Title: CL 64:3

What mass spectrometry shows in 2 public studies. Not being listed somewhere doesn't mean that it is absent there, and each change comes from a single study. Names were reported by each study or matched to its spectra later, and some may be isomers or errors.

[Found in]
skin fibroblasts (Homo sapiens): 1 study
RAW264.7 cells (Mus musculus): 1 study
cultured cells (Mycolicibacterium smegmatis): 1 study